== Metabolites in Rhizopus microsporus var. rhizopodiformis culture supernatant after 24 hours ==

Rhizopus microsporus var. rhizopodiformis is a mucoralean fungus that is more common in the gut mycobiota of people with metabolic dysfunction-associated steatotic liver disease. The fungus was grown in culture for 24 hours, and the spent medium was extracted and profiled by untargeted hydrophilic-interaction LC-MS/MS to find small molecules it releases or leaves behind. Culture supernatant holds both unused medium components and compounds secreted or released by the fungus.

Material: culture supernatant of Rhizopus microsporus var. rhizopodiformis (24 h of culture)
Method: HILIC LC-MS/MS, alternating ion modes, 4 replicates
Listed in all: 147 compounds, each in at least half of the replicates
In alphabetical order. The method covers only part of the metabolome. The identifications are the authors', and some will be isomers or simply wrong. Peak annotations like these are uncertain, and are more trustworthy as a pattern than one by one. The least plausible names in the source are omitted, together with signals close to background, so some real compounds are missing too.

2-Aminoadipic acid
2-Aminobutyric acid
2-Hydroxy-3-methylbutyric acid
2-Hydroxybutyric acid
2-Hydroxyglutaric acid
2-Hydroxyisocaproic acid
2-Methylbutyric acid
2-Oxoadipic acid
2-Oxobutanoic acid
3-Methyl-2-oxobutanoic acid
3-Methyl-2-oxovaleric acid
4-Hydroxyphenylacetic acid
5'-Methylthioadenosine
Adenine
Adenosine
Alanine
Arabitol
Arginine
Asparagine
Aspartic acid
Betaine
Choline
Citric acid
CMP
Cytidine
FA 16:1
Fructose
Fumaric acid
GABA
Galactose
Gln-Ala
Gln-Leu
Glu-Leu
Gluconic acid
Glucosamine
Glucose 6-phosphate
Glutamic acid
Glutamine
Glyceric acid
Glycerophosphocholine
Glycerophosphoethanolamine
Glycine
Glycolic acid
Guanine
Guanosine
Hexose
Histidine
Homocitric acid
Hypoxanthine
Ile-Ala
Ile-Pro
Ile-Trp
Ile-Val
Indole-3-carboxaldehyde
Indolelactic acid
Inosine
Isoleucine
Lactic acid
Leu-Arg
Leu-Asn
Leu-Asp
Leu-Gln
Leu-Gly
Leu-Ile
Leu-Leu
Leu-Lys
Leu-Met
Leu-Phe
Leu-Ser
Leu-Thr
Leu-Tyr
Leucine
Linoleic acid
Lys-Ala
Lys-Asn
Lys-Asp
Lys-Gln
Lys-Phe
Lys-Pro
Lys-Thr
Lys-Tyr
Lys-Val
Lysine
Malic acid
Met-Lys
Met-Ser
Met-Thr
Met-Trp
Methionine
Methionine sulfoxide
myo-Inositol
Myristic acid
N-Acetylalanine
N-Acetylglutamic acid
Nicotinamide
Nicotinic acid
Oleic acid
Ornithine
Oxalic acid
Palmitic acid
Pantoic acid
Pantothenic acid
PC 16:0_18:1
PC 34:2
Phe-Ala
Phe-Gly
Phe-Ile
Phe-Pro
Phe-Val
Phenylalanine
Phenyllactic acid
Phosphate
Pipecolic acid
Pro-Ala
Pro-Gly
Pro-Ile
Pro-Phe
Pro-Val
Proline
Pseudouridine
Pyridoxal
Pyroglutamic acid
Pyruvic acid
S-Adenosylmethionine
Saccharopine
Serine
Stearic acid
Succinic acid
Sucrose
Thr-Ala
Thr-Leu
Thr-Phe
Threonine
Thymidine
Trehalose
Tryptophan
Tyrosine
Tyrosol
UDP-glucose
UDP-N-acetylglucosamine
UMP
Uracil
Uridine
Val-Ala
Val-Pro
Valine
Xanthine

Several intermediates of the α-aminoadipate route to lysine, which is characteristic of fungi, were detected: homocitric acid, 2-oxoadipic acid, 2-aminoadipic acid and saccharopine. Many short peptides of leucine, lysine, phenylalanine and proline also appear, along with free amino acids and sugars; these may partly come from the growth medium and not only from the fungus. Linoleic acid, the fatty acid that is oxidized to 13-HODE, was detected.